Polar metabolites in root exudates of field-grown yarrow (Achillea millefolium)

Yarrow plants that had grown for about three months in German grassland plots were dug up, and their roots were washed and soaked for two hours in pure water to collect what they release. The exudate was dried, derivatized and profiled by gas chromatography-mass spectrometry. Signals that were frequent in water-only vessels and chemical blanks were discarded as artefacts.

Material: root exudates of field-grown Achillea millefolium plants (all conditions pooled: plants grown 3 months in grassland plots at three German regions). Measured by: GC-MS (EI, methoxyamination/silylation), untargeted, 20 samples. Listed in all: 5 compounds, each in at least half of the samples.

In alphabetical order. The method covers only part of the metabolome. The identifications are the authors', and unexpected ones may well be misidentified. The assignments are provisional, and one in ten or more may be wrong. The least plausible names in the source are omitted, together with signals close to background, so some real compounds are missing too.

2-Oxoglutaric acid: detected in 10 of 20; Alanine: detected in 10 of 20; Azelaic acid: detected in 11 of 20; FA 18:2: detected in 14 of 20; Threonine: detected in 12 of 20.

Detected compounds include two amino acids, the TCA-cycle intermediate 2-oxoglutarate, the dicarboxylic acid azelaic acid and a linoleic-type fatty acid. Field-harvested roots can leak contents through minor injury, so some compounds may come from damaged cells rather than active exudation.